Leu-Leu

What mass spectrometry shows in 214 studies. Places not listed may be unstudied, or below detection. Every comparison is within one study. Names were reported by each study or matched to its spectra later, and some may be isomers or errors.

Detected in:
  feces (Mus musculus)  21 studies
  feces (Homo sapiens)  15 studies
  blood serum (Homo sapiens)  9 studies
  cecal contents (Mus musculus)  7 studies
  blood serum (Mus musculus)  5 studies
  colon contents (Mus musculus)  5 studies
  liver (Mus musculus)  5 studies
  blood plasma (Homo sapiens)  4 studies
  intestinal contents (Mus musculus)  4 studies
  feces (Rattus norvegicus)  4 studies
  cecal contents (Rattus norvegicus)  3 studies
  liver (Eleutheronema tetradactylum)  2 studies
  cecal contents (Gallus gallus)  2 studies
  A549 cells (Homo sapiens)  2 studies
  saliva (Homo sapiens)  2 studies
  intestinal contents (Larimichthys crocea)  2 studies
  tumor-associated macrophages (Mus musculus)  2 studies
  longissimus dorsi muscle (Ovis aries)  2 studies
  blood serum (Ovis aries)  2 studies
  blood serum (Rattus norvegicus)  2 studies
  cultured cells (Staphylococcus aureus)  2 studies
  biceps femoris muscle (Sus scrofa)  2 studies
  intestinal contents (Acrossocheilus fasciatus)  1 study
  cultured cells (Alexandrium pacificum)  1 study
  feces (Andrias davidianus)  1 study
  abdomen (Apis mellifera)  1 study
  liver (Aquarana catesbeiana)  1 study
  leaf (Arabidopsis thaliana)  1 study
  leaf (Arabidopsis thaliana with Botrytis cinerea)  1 study
  whole plant (Arabidopsis thaliana)  1 study
  leaf (Arrhenatherum elatius)  1 study
  fine root (Arrhenatherum elatius)  1 study
  polyp (Aurelia coerulea)  1 study
  polyp (Aurelia coerulea with Bacillus paramycoides)  1 study
  fruiting body (Auricularia heimuer)  1 study
  coelomic fluid (Azumapecten farreri)  1 study
  cultured cells (Bacillus siamensis)  1 study
  midgut (Bombyx mori)  1 study
  rumen fluid (Bos grunniens)  1 study
  jejunum (Bos grunniens)  1 study
  jejunum (Bos grunniens with Escherichia coli)  1 study
  jejunum (Bos grunniens with Escherichia coli with Pediococcus pentosaceus)  1 study
  blood plasma (Bos taurus)  1 study
  feces (Bos taurus)  1 study
  rumen fluid (Bos taurus)  1 study
  leaf (Bougainvillea spectabilis)  1 study
  fine root (Bromus erectus)  1 study
  copepodite (Calanus helgolandicus with Calanus finmarchicus)  1 study
  leaf (Camellia sinensis)  1 study
  tea infusion (Camellia sinensis)  1 study
  cultured cells (Candida albicans)  1 study
  blood plasma (Canis lupus familiaris)  1 study
  skeletal muscle (Capra hircus)  1 study
  rumen fluid (Capra hircus)  1 study
  feces (Capra hircus)  1 study
  pericarp (Capsicum annuum)  1 study
  seed (Capsicum annuum)  1 study
  placenta (Capsicum annuum)  1 study
  calyx (Capsicum annuum)  1 study
  fruit stalk (Capsicum annuum)  1 study
  shoot apical meristem (Carica papaya)  1 study
  cultured cells (Chlorella sp.)  1 study
  pistil (Clematis)  1 study
  cultured cells (Coscinodiscus granii)  1 study
  cultured cells (Coscinodiscus granii with Lagenisma coscinodisci)  1 study
  CHO cells (Cricetulus griseus)  1 study
  intestine (Ctenopharyngodon idella)  1 study
  root (Cucurbita pepo)  1 study
  intestinal contents (Cyprinus carpio)  1 study
  bulbil (Dioscorea polystachya)  1 study
  intestine (Eleutheronema tetradactylum)  1 study
  cultured cells (Euglena gracilis)  1 study
  leaf (Festuca rubra)  1 study
  lung (Gallus gallus)  1 study
  lung (Gallus gallus with Avian orthoavulavirus 1)  1 study
  jejunal contents (Gallus gallus)  1 study
  tuber (Gastrodia elata with Heyndrickxia coagulans)  1 study
  leaf (Ginkgo biloba)  1 study
  leaf (Glycine max)  1 study
  root (Glycine max)  1 study
  seed (Glycine max)  1 study
  stem (Glycine max)  1 study
  cultured cells (Hannaella zeae)  1 study
  cultured cells (Helicobacter pylori)  1 study
  liver (Homo sapiens)  1 study
  seminal plasma (Homo sapiens)  1 study
  HCT116 cells (Homo sapiens)  1 study
  diabetic foot ulcer (Homo sapiens with Staphylococcus aureus)  1 study
  SK-OV-3 cells (Homo sapiens)  1 study
  skin fibroblasts (Homo sapiens)  1 study
  A549 cells (Homo sapiens with Alphainfluenzavirus influenzae)  1 study
  kidney (Homo sapiens)  1 study
  corneal epithelial cells (Homo sapiens)  1 study
  corneal epithelial cells (Homo sapiens with Panax notoginseng)  1 study
  A2780/DDP cells (Homo sapiens)  1 study
  urine (Homo sapiens)  1 study
  uterine fluid (Homo sapiens)  1 study
  semen (Homo sapiens)  1 study
  colorectum (Homo sapiens)  1 study
  forewing (Lycorma delicatula)  1 study
  feces (Manis javanica with Manis pentadactyla)  1 study
  leaf (Medicago x varia)  1 study
  fine root (Medicago x varia)  1 study
  feces (Mus musculus with Romboutsia ilealis)  1 study
  heart left ventricle (Mus musculus)  1 study
  feces (Mus musculus with Rhizopus microsporus)  1 study
  blood plasma (Mus musculus)  1 study
  brain (Mus musculus)  1 study
  gastrocnemius muscle (Mus musculus)  1 study
  colon (Mus musculus)  1 study
  colorectal tumor (Mus musculus)  1 study
  colonic contents (Mus musculus)  1 study
  gut contents (Mus musculus)  1 study
  intestinal contents (Mus musculus with Escherichia coli)  1 study
  stomach (Mus musculus)  1 study
  bone marrow-derived macrophages (Mus musculus)  1 study
  hippocampus (Mus musculus)  1 study
  root (Nicotiana tabacum)  1 study
  cultured cells (Nostoc sp.)  1 study
  rumen fluid (Ovis aries)  1 study
  rhizome (Paris polyphylla)  1 study
  hemolymph (Plagiodera versicolora)  1 study
  leaf (Populus deltoides)  1 study
  phloem (Populus deltoides)  1 study
  cultured cells (Proteus mirabilis)  1 study
  colon (Rattus norvegicus)  1 study
  esophagus (Rattus norvegicus)  1 study
  kidney (Rattus norvegicus)  1 study
  shoot (Secale cereale)  1 study
  intestine (Seriola dumerili)  1 study
  liver (Silurus meridionalis)  1 study
  intestinal contents (Siniperca chuatsi)  1 study
  fruit (Solanum lycopersicum)  1 study
  tuber (Solanum tuberosum)  1 study
  shoot (Solanum tuberosum)  1 study
  oocytes (Sus scrofa)  1 study
  cecal content (Sus scrofa)  1 study
  sausage (Sus scrofa)  1 study
  longissimus dorsi muscle (Sus scrofa)  1 study
  feces (Trachemys scripta elegans)  1 study
  leaf (Trisetum flavescens)  1 study
  fine root (Trisetum flavescens)  1 study
  leaf (Triticum aestivum)  1 study
  mycelium (Verticillium dahliae)  1 study
  leaf (Vicia cracca)  1 study
  cane (Vitis vinifera)  1 study
  leaf (Zea mays)  1 study
  pasture forage (microbial community)  1 study
  soil (microbial community with Glycine max)  1 study
  facial skin (microbial community with Mus musculus)  1 study

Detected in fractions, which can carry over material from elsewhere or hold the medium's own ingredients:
  cultured cells, culture medium (Akkermansia muciniphila)  1 study
  cultured cells, extracellular vesicles (Alicyclobacillus acidoterrestris)  1 study
  root exudate, root exudates (Arabidopsis thaliana)  1 study
  cell suspension culture, soluble fraction (Arabidopsis thaliana)  1 study
  root apoplastic fluid, culture medium (Brassica rapa with Pseudomonas sp.)  1 study
  cultured cells, culture medium (Enterococcus faecium)  1 study
  root, root exudates (Glycine max)  1 study
  cultured cells, culture medium (Gordonia sp. HAEJ-1)  1 study
  Caco-2 cells, culture medium (Homo sapiens)  1 study
  hepatocytes, culture medium (Homo sapiens)  1 study
  cultured cells, culture medium (Lacticaseibacillus rhamnosus)  1 study
  leaf apoplast, apoplastic fluid (Lactuca sativa with Escherichia coli)  1 study
  cultured cells, culture medium (Leucobacter sp. HA-1 with Bacillus sp. HC-1)  1 study
  cultured cells, culture medium (Leucobacter sp. HA-1 with Gordonia sp. HAEJ-1)  1 study
  cultured cells, culture medium (Pseudarthrobacter oxydans)  1 study
  cultured cells, culture medium (Rhizopus microsporus)  1 study
  cultured cells, extracellular vesicles (Shewanella oneidensis)  1 study
  biological soil crust, soil water (microbial community)  1 study

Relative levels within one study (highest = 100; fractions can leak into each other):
  Capsicum annuum: placenta 100, pericarp 71, fruit stalk 54, calyx 34, down to seed 13

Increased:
  serum of Sprague-Dawley rats | podophyllotoxin (20 mg/kg/day) vs control | 1.9x (n=7)
  serum of Sprague-Dawley rats | forced-swimming fatigue vs normal control | 2.8x (n=3)
  caecal contents of juvenile BALB/c mice | LPS+OVA airway inflammation vs PBS control, females | 1.5x (n=5)
  feces of male C57BL/6N mice | 1% mucin in drinking water (1 month) vs normal water | 5.2x (n=5)
  feces of male C57BL/6J mice | royal jelly vs no supplement, both on ethanol diet | 2.6x (n=6)
  hemolymph of third-instar Plagiodera versicolora larvae | Rosenbergiella nectarea mono-colonization vs germ-free | 4.4x (n=3)
  leaves of 5-6-week-old Arabidopsis thaliana plants | ino80 mutant vs wild type, 6 h after Botrytis cinerea inoculation | 2x (n=6)
  leaves of 5-6-week-old Arabidopsis thaliana plants | ino80 mutant vs wild type, 12 h after Botrytis cinerea inoculation | 1.7x (n=6)
  lyophilized dairy products made from cow's milk | yogurt (fermented) vs non-fermented milk | quantified only in yogurt (n=5)
  polyps of the moon jellyfish Aurelia coerulea | co-culture with Bacillus SG15 vs seawater, 32 days | 1.7x (n=6)
  preservative-free low-temperature pork sausage in natural porcine casing | storage at 20 °C for 4 days vs day 0 | 1.8x (n=6)
  preservative-free low-temperature pork sausage in natural porcine casing | storage at 20 °C for 6 days vs day 0 | 4.3x (n=6)
  preservative-free low-temperature pork sausage in natural porcine casing | storage at 20 °C for 8 days vs day 0 | 6.5x (n=6)
  preservative-free low-temperature pork sausage in natural porcine casing | storage at 20 °C for 10 days vs day 0 | 15x (n=6)
  preservative-free low-temperature pork sausage in natural porcine casing | storage at 20 °C for 12 days vs day 0 | 23x (n=6)

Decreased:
  human A549 lung carcinoma cells | Newcastle disease virus infection (MOI 3, 24 h) vs mock | 2.4x (n=5)
  human A549 lung adenocarcinoma cells | influenza A H1N1 (WSN) infection vs mock | 2.8x (n=6)
  human blood serum | liver cirrhosis vs healthy | 2.3x (n=26)
  caecal contents of male rats | chronic restraint stress vs no stress | 2.7x (n=6)
  colonic feces of Sprague-Dawley rats | podophyllotoxin vs control | 3x (n=7)
  intestinal contents of male C57BL/6J mice | 24 h fasting vs ad libitum feeding | 3.4x (n=5)
  roots of Nicotiana tabacum plants grown in rhizoboxes | chemical plus bio-organic fertilizer vs chemical fertilizer alone | 1.6x (n=3)
  roots of Nicotiana tabacum plants grown in rhizoboxes | chemical plus organic fertilizer vs chemical fertilizer alone | 2x (n=3)
  magnet-purified trophozoite-stage Plasmodium falciparum 3D7-infected human red blood cells | dihydroartemisinin vs DMSO, 30 min | 1.8x (n=6)
  magnet-purified trophozoite-stage Plasmodium falciparum 3D7-infected human red blood cells | dihydroartemisinin vs DMSO, 60 min | 1.9x (n=6)
  magnet-purified trophozoite-stage Plasmodium falciparum 3D7-infected human red blood cells | dihydroartemisinin vs DMSO, 120 min | 7.8x (n=6)
  magnet-purified trophozoite-stage Plasmodium falciparum 3D7-infected human red blood cells | NITD246 vs DMSO, 120 min | 4.3x (n=5)

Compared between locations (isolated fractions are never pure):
  Capsicum annuum | calyx vs pericarp | 2x lower (n=3)
  Capsicum annuum | seed vs pericarp | 4.9x lower (n=3)